# Polar metabolites of mouse RAW264.7 macrophage-like cells cultured without mannitol

RAW264.7 is a mouse macrophage-like cell line widely used as a host for intracellular bacteria such as Salmonella. These cells were grown in low-glucose DMEM with pyruvate and dialyzed serum, with no mannitol added, and their polar metabolites were extracted in cold methanol and measured by HILIC LC-MS in negative mode. Mammalian cells cannot metabolize mannitol, which is why a labelled mannitol can later be used to trace the metabolism of bacteria living inside them.

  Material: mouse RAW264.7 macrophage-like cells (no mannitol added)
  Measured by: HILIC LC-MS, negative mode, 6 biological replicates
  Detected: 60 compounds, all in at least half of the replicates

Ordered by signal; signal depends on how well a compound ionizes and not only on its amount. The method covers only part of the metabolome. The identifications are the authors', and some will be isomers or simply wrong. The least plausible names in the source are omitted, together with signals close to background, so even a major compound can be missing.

| compound | detected in |
| --- | --- |
| Malic acid | 6/6 |
| Lactic acid | 6/6 |
| Glutathione | 6/6 |
| Glutamic acid | 6/6 |
| Pyroglutamic acid | 6/6 |
| Glutamine | 6/6 |
| Pantothenic acid | 6/6 |
| Glutathione disulfide | 6/6 |
| Phenylalanine | 6/6 |
| Pyridoxine | 6/6 |
| Citric acid | 6/6 |
| Aspartic acid | 6/6 |
| Leucine | 6/6 |
| Isoleucine | 6/6 |
| Pyruvic acid | 6/6 |
| 2-Oxoglutaric acid | 6/6 |
| Itaconic acid | 6/6 |
| UDP-N-acetylglucosamine | 6/6 |
| Serine | 6/6 |
| Valine | 6/6 |
| UDP-glucose | 6/6 |
| Histidine | 6/6 |
| Alanine | 6/6 |
| Fumaric acid | 6/6 |
| Arginine | 6/6 |
| Succinic acid | 6/6 |
| Tyrosine | 6/6 |
| Lysine | 6/6 |
| Methionine | 6/6 |
| Taurine | 6/6 |
| Glucose | 6/6 |
| Tryptophan | 6/6 |
| ATP | 6/6 |
| Gluconic acid | 6/6 |
| Glycerol 3-phosphate | 6/6 |
| ADP | 6/6 |
| N-Acetylglutamic acid | 6/6 |
| Proline | 6/6 |
| UDP | 6/6 |
| UTP | 6/6 |
| Asparagine | 6/6 |
| Sedoheptulose 7-phosphate | 6/6 |
| Glucose 6-phosphate | 6/6 |
| Uridine | 6/6 |
| Riboflavin | 6/6 |
| UMP | 6/6 |
| Fructose 6-phosphate | 6/6 |
| Ribose 5-phosphate | 6/6 |
| CTP | 6/6 |
| GMP | 6/6 |
| Folic acid | 6/6 |
| Dihydroxyacetone phosphate | 6/6 |
| CDP | 6/6 |
| Adenosine | 6/6 |
| Cysteine | 6/6 |
| GDP | 6/6 |
| Phosphoenolpyruvic acid | 6/6 |
| Cytidine | 6/6 |
| Citrulline | 6/6 |
| Deoxyinosine | 5/6 |

Malate, lactate, glutathione and glutamate lead the list, consistent with active central carbon metabolism and a large thiol redox pool. Itaconic acid, a metabolite made by macrophages through the immune-responsive enzyme aconitate decarboxylase, is detected. Pyridoxine and folic acid are medium vitamins and may partly reflect uptake from the culture medium.